Cecal bile acids in calorie-restricted versus chow-fed male C57BL/6J mice

Male C57BL/6J mice received 60% of the calories eaten by chow-fed controls for 12 weeks, and cecal contents were analysed for bile acids by targeted liquid chromatography–tandem mass spectrometry. Bile acids are grouped by whether they carry a 12α-hydroxyl group (cholic and deoxycholic acid, for example) or not (muricholic, hyodeoxycholic and ursodeoxycholic acids, for example). The gut microbiota shapes this balance.

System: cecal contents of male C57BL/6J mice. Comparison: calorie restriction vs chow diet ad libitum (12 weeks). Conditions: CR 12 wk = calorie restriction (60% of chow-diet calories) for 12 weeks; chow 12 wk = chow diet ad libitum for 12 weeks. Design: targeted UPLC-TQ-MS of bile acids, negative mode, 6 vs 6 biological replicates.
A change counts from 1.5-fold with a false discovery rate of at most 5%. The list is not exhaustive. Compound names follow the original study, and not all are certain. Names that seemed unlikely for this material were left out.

Of 27 compounds compared, 2 were higher and 3 lower in “CR 12 wk” than in “chow 12 wk”.

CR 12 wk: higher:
name,fold,replicates_agreeing,q
3-Oxocholic acid,2.7×,6/6,0.02
Glycocholic acid,1.8×,6/6,0.05

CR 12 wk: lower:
metabolite,fold,replicates_agreeing,q
Hyodeoxycholic acid,2.3×,6/6,0.007
alpha-Muricholic acid,1.8×,6/6,0.02
omega-Muricholic acid,1.8×,6/6,0.04

Hyodeoxycholic, alpha-muricholic and omega-muricholic acids are lower under restriction, and all three lack the 12α-hydroxyl group. 3-Oxocholic and glycocholic acids, both 12α-hydroxylated, are higher. Restricted mice eat less, so cecal content volume and bile flow may also differ.